Free fatty acids in Golgi fractions from human glioma surgical brain tissue

Golgi membranes were enriched with a commercial kit from brain tissue removed during surgery from patients with glioma. Organelle extracts were profiled for free fatty acids by liquid chromatography–mass spectrometry. The study concerns how mutations in IDH1, common in lower-grade gliomas, alter lipid saturation in the ER and Golgi.

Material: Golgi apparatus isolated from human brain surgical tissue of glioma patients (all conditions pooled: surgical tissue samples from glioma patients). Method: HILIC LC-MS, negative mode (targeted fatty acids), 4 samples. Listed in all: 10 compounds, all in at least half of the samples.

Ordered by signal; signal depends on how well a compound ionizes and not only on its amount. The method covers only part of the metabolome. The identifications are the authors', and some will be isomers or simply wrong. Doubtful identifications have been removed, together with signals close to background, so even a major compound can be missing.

- Stearic acid
- Palmitic acid
- Myristic acid
- Lauric acid
- FA 16:1
- Caprylic acid
- Capric acid
- FA 20:1
- FA 20:2
- FA 20:3

Stearic acid gives the strongest signal, well ahead of palmitic acid, with myristic acid, 16:1 and 20-carbon unsaturated acids much weaker. Free fatty acids in surgical tissue can rise after removal through lipase activity, and the fraction is enriched rather than pure Golgi.